**Metabolites identified in rat liver by positive-mode reversed-phase LC-MS**

Male Sprague-Dawley rats were fed a normal or a 60%-fat diet for eight weeks, and some received daily gavage of Dendrobium officinale polysaccharide, a plant polysaccharide studied for its effects on fatty liver. Liver tissue was extracted with methanol–water and analysed by untargeted reversed-phase LC-MS in positive ion mode. This page lists the compounds identified across all liver samples together, without amounts.

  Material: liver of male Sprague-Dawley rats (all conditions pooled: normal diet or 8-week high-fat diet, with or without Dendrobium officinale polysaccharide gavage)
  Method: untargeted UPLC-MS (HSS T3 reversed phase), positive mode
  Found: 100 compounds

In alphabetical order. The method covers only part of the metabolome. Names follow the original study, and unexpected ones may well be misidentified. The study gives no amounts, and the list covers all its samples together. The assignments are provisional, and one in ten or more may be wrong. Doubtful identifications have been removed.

4-Guanidinobutanoic acid; 4-Pyridoxic acid; 5'-Methylthioadenosine; 5-Hydroxyindoleacetic acid; 5-Hydroxylysine; 7-Ketodeoxycholic acid; Asn-Val; Asp-Ile; Asp-Leu; Aspartic acid; CAR 10:1; CAR 12:0; CAR 12:0;OH; CAR 15:0; CAR 16:0; CAR 16:0;OH; CAR 16:1; CAR 18:0; CAR 20:4; CAR 2:0; CAR 3:0; CAR 4:0; CAR 4:0;OH; CAR 5:0; CAR 6:0; CAR 8:0; Carnitine; Cer 18:1;O2/16:0; CMP; Cysteine-glutathione disulfide.
Cystine; Cytidine; Deoxycytidine; Dihydroxyacetone phosphate; Docosahexaenoic acid; FA 20:4; Fructose 6-phosphate; gamma-Glu-Tyr; Glu-Glu; Glu-Ile; Glu-Leu; Glu-Val; Glutathione disulfide; Gly-Lys; Gly-Phe; Gly-Tyr; Glycerophosphocholine; Glycerophosphoethanolamine; Glycerophosphoinositol; GMP; Histamine; Histidine; Homoarginine; Hypotaurine; Hypoxanthine; Imidazoleacetic acid; Indole-3-propionic acid; Indolelactic acid; Leu-Asn; Leu-Ile.
LPC 14:0; LPC 16:1; LPC 18:2; LPC 20:0; LPC 20:1; LPC 20:2; LPC 20:3; LPC 22:4; LPC 22:5; LPC O-18:1; LPE 16:0; LPE 16:1; LPE 18:0; LPE 18:1; LPI 20:4; Lys-Leu; MG 16:0; N-Acetylneuraminic acid; N6,N6,N6-Trimethyllysine; N6-Acetyllysine; Nicotinamide; Oleoyl ethanolamide; Ornithine; Palmitoylethanolamide; Phe-Leu; Phe-Val; Phosphocreatine; Pro-Ile; Pro-Val; Pyroglutamic acid.
S1P; SDMA; Ser-Val; Serine; Spermine; Sphinganine; Stearoyl ethanolamide; Taurocholic acid; Uracil; Uric acid.

Acylcarnitines are well represented, from acetyl- and short-chain species to long-chain forms such as palmitoyl- and stearoylcarnitine, consistent with hepatic fatty acid oxidation. Many short dipeptides, lysophospholipids and sphingolipid-related compounds (sphinganine, S1P, a ceramide) were also identified. Indole-3-propionic acid is a gut bacterial product that reaches the liver through the portal blood.